# Small metabolites of Kalanchoe fedtschenkoi fine root tips by GC-MS

Fine root tips of the CAM succulent Kalanchoe fedtschenkoi were extracted in ethanol and profiled by gas chromatography-mass spectrometry of trimethylsilyl derivatives. Roots are non-photosynthetic sink organs that import sugars from the shoot. They were sampled as part of a tissue survey that accompanied a day-night time course of mature leaves.

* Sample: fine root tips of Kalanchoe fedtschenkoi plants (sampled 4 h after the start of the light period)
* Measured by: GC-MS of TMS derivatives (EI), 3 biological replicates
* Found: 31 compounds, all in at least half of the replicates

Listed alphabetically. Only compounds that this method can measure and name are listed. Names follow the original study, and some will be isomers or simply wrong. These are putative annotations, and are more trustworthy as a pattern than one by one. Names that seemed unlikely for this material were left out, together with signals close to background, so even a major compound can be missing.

* 2-Oxoglutaric acid
* alpha-Linolenic acid
* alpha-Tocopherol
* Arabitol
* beta-Sitosterol
* cis-Aconitic acid
* Citric acid
* Fructose
* Fumaric acid
* GABA
* Galactose
* Gallic acid
* Gallocatechin
* Glucose
* Glucose 1-phosphate
* Glycerol 3-phosphate
* Isocitric lactone
* Linoleic acid
* Maleic acid
* Malic acid
* myo-Inositol
* Myo-inositol phosphate
* Palmitic acid
* Phosphate
* Pyroglutamic acid
* Ribitol
* Stearic acid
* Stigmasterol
* Succinic acid
* Sucrose
* Xylitol

Sugars, myo-inositol, TCA-cycle acids, sterols and the flavan-3-ol gallocatechin are all present.